PC 16:0_16:1

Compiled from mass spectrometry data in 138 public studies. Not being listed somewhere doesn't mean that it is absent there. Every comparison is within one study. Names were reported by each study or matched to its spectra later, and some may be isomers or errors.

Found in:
blood serum (Mus musculus) — 11 studies
blood serum (Homo sapiens) — 10 studies
liver (Mus musculus) — 9 studies
blood plasma (Homo sapiens) — 8 studies
feces (Mus musculus) — 4 studies
heart (Mus musculus) — 4 studies
brain (Mus musculus) — 3 studies
cultured cells (Candida albicans) — 2 studies
feces (Homo sapiens) — 2 studies
breast milk (Homo sapiens) — 2 studies
blood plasma (Mus musculus) — 2 studies
skeletal muscle (Mus musculus) — 2 studies
skin (Mus musculus) — 2 studies
kidney (Mus musculus) — 2 studies
blood serum (Rattus norvegicus) — 2 studies
cecal content (Rattus norvegicus) — 2 studies
root (Arabidopsis thaliana) — 1 study
seed (Arabidopsis thaliana) — 1 study
coelomic fluid (Azumapecten farreri) — 1 study
whole organism (Caenorhabditis elegans) — 1 study
cultured cells (Candida glabrata) — 1 study
lung (Canis lupus familiaris) — 1 study
lung (Canis lupus familiaris with Toxocara canis) — 1 study
CHO-K1 GS cells (Cricetulus griseus) — 1 study
CHO-K1 cells (Cricetulus griseus) — 1 study
CHO-S cells (Cricetulus griseus) — 1 study
CHO DG44 cells (Cricetulus griseus) — 1 study
CHO-DXB11 cells (Cricetulus griseus) — 1 study
kidney marrow (Danio rerio) — 1 study
whole adult (Drosophila melanogaster) — 1 study
head (Drosophila melanogaster) — 1 study
whole body (Drosophila melanogaster) — 1 study
cultured cells (Emiliania huxleyi) — 1 study
cultured cells (Emiliania huxleyi with Emiliania huxleyi virus) — 1 study
blood serum (Gallus gallus) — 1 study
HCT116 cells (Homo sapiens) — 1 study
blood (Homo sapiens) — 1 study
HONE-1 cells (Homo sapiens) — 1 study
NCI-H28 cells (Homo sapiens) — 1 study
nasal lavage fluid (Homo sapiens) — 1 study
HEK293T cells (Homo sapiens) — 1 study
seminal plasma (Homo sapiens) — 1 study
iPSC-derived brain organoids (Homo sapiens) — 1 study
breast cancer xenograft (Homo sapiens with Mus musculus) — 1 study
breast cancer xenograft (Homo sapiens with Mus musculus with Gallus gallus) — 1 study
LIM1215 cells (Homo sapiens) — 1 study
HEC-1-B cells (Homo sapiens) — 1 study
N/TERT-1 cells (Homo sapiens) — 1 study
786-O xenograft tumor (Homo sapiens with Mus musculus) — 1 study
SH-SY5Y cells (Homo sapiens) — 1 study
bronchial epithelial lining fluid (Homo sapiens) — 1 study
sputum (Homo sapiens) — 1 study
Ramos cells (Homo sapiens) — 1 study
saliva (Homo sapiens) — 1 study
red blood cells (Homo sapiens) — 1 study
gingiva (Homo sapiens) — 1 study
meningioma (Homo sapiens) — 1 study
HepG2 cells (Homo sapiens) — 1 study
activated T cells (Homo sapiens) — 1 study
OVCAR-8 cells (Homo sapiens) — 1 study
corpus callosum (Homo sapiens) — 1 study
PANC-1 cells (Homo sapiens) — 1 study
SW1990 cells (Homo sapiens) — 1 study
breast cancer cell lines (Homo sapiens) — 1 study
gastrocnemius muscle (Mus musculus) — 1 study
striatum (Mus musculus) — 1 study
EO771 cells (Mus musculus) — 1 study
cancer-associated adipocytes (Mus musculus) — 1 study
bone marrow-derived osteoclasts (Mus musculus) — 1 study
intestinal contents (Mus musculus) — 1 study
frontal lobe (Mus musculus) — 1 study
hippocampus (Mus musculus) — 1 study
skin wound (Mus musculus) — 1 study
tear fluid (Mus musculus) — 1 study
hepatocytes (Mus musculus) — 1 study
milk (Mus musculus) — 1 study
colorectal tumor (Mus musculus) — 1 study
subcutaneous adipose tissue (Mus musculus) — 1 study
cecal content (Mus musculus) — 1 study
lens (Mus musculus) — 1 study
lens fiber cells (Mus musculus) — 1 study
epididymal white adipose tissue (Mus musculus) — 1 study
visceral white adipose tissue (Mus musculus) — 1 study
CD8-positive T cells (Mus musculus) — 1 study
eye (Mus musculus) — 1 study
bone marrow-derived megakaryocytes (Mus musculus) — 1 study
cerebral cortex (Mus musculus) — 1 study
retina (Mus musculus) — 1 study
articular cartilage (Mus musculus) — 1 study
alveolar macrophages (Mus musculus) — 1 study
abdominal aorta (Oryctolagus cuniculus) — 1 study
blood plasma (Ovis aries) — 1 study
rumen fluid (Ovis aries) — 1 study
skeletal muscle satellite cells (Ovis aries) — 1 study
left ventricle (Papio anubis) — 1 study
cardiomyocytes (Rattus norvegicus) — 1 study
CTX TNA2 cells (Rattus norvegicus) — 1 study
intestinal contents (Salmo salar) — 1 study
liver (Silurus meridionalis) — 1 study
blood plasma (Sus scrofa) — 1 study
backfat (Sus scrofa) — 1 study
longissimus dorsi muscle (Sus scrofa) — 1 study
heart (Sus scrofa) — 1 study
liver (Sus scrofa) — 1 study
larva (Thitarodes xiaojinensis) — 1 study
larva (Thitarodes xiaojinensis with Ophiocordyceps sinensis) — 1 study
blubber (Tursiops truncatus) — 1 study
berry (Vitis vinifera) — 1 study

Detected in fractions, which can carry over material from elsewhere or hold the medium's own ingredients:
retina, photoreceptor outer segments (Danio rerio) — 1 study
flight muscle, mitochondria (Drosophila melanogaster) — 1 study
Huh7 cells, Golgi apparatus (Homo sapiens) — 1 study

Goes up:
blood serum of adult male C57BL/6J mice | high-fat diet vs standard diet, wild type | 2.1x (n=4)
blood serum of adult male C57BL/6J mice | high-fat diet vs standard diet, NQO1 transgenic | 2.1x (n=5)
serum of adult COVID-19 patients without major comorbidities | fatal vs asymptomatic COVID-19 | 2.1x (n=16)
megakaryocytes differentiated in culture with thrombopoietin from bone marrow cells of C57BL/6J mice | day 3 vs day 1 of megakaryocyte differentiation | 5.7x (n=3)
megakaryocytes differentiated in culture with thrombopoietin from bone marrow cells of C57BL/6J mice | day 7 vs day 1 of megakaryocyte differentiation | 5.2x (n=3)
osteoclasts differentiated with RANKL from mouse bone marrow-derived macrophages | Darapladib vs no inhibitor, both during 5 days of RANKL-induced osteoclast differentiation | 1.5x (n=5)
splenic CD8+ T cells from 8-week-old C57BL/6J mice, cultured in vitro | 12 h activation vs naive (0 h) | 2.6x (n=3)
splenic CD8+ T cells from 8-week-old C57BL/6J mice, cultured in vitro | 24 h activation vs naive (0 h) | 6.9x (n=3)
splenic CD8+ T cells from 8-week-old C57BL/6J mice, cultured in vitro | 48 h activation vs naive (0 h) | 43x (n=3)
splenic CD8+ T cells from 8-week-old C57BL/6J mice, cultured in vitro | 96 h after activation vs naive (0 h) | 19x (n=3)
Candida glabrata cells incubated in DMEM | ASN2 deletion vs wild type, both 3 h in DMEM | 2.3x (n=6)
epididymal white adipose tissue of adult male C57BL/6J mice | high-fat diet vs standard diet, wild type | 1.9x (n=5)
kidneys of male C57BL/6J mice | ischemia-reperfusion injury (45 days) vs uninjured, aged mice | 1.6x (n=3)
kidneys of male C57BL/6J mice | aged (12 months) vs young (8 weeks), both after ischemia-reperfusion injury | 1.9x (n=3)
liver of young male C57BL/6J mice | 2-h nighttime restricted feeding vs ad libitum regular diet | 2.2x (n=5)
liver of adult male C57BL/6J mice | high-fat diet vs standard diet, wild type | 1.7x (n=5)
liver of adult male C57BL/6J mice | high-fat diet vs standard diet, NQO1 transgenic | 2x (n=5)
human meningioma tumour tissue | grade III (anaplastic) vs grade I (benign) meningioma | 1.8x (n=6)
biofilm-infected diabetic skin wound tissue of C57BL/6J mice | Rhein hydrogel vs vehicle | 1.6x (n=3)
bodies (thorax and abdomen) of adult male Drosophila melanogaster (w1118CS) | high sugar diet (7 days) vs control diet, both fasted | 1.7x (n=5)
bodies (thorax and abdomen) of adult male Drosophila melanogaster (w1118CS) | high sugar diet (7 days) vs control diet, both refed with glucose | 1.8x (n=5)

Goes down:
human T cells expanded in culture from peripheral blood mononuclear cells after anti-CD3/CD28 activation | 10 mM lactic acid vs control medium (12 days) | 3x (n=4)
human primary triple-negative breast cancer patient-derived xenograft tumour tissue | chick CAM engraftment vs ex vivo slice culture, day 9 | 2.5x (n=3)
interscapular brown adipose tissue of mice | high-MUFA diet vs low-fat diet, both at room temperature | 1.6x (n=5)
colorectal tumours of AOM/DSS-treated female C57BL/6J mice | Faecalibacterium prausnitzii plus Peptostreptococcus stomatis vs no bacterial intervention | 4.9x (n=3)
flash-frozen stool of human infants admitted to neonatal intensive care | second vs first sampling time point (about 3 weeks later) | 2.7x (n=16)
human HCT116 colorectal cancer cells | ECI2 overexpression vs negative control vector | 1.7x (n=3)
liver of young male C57BL/6J mice | 30% inulin fiber diet vs regular diet | 2.8x (n=5)
liver of mice | methionine-choline deficient diet vs control diet | 14x (n=6)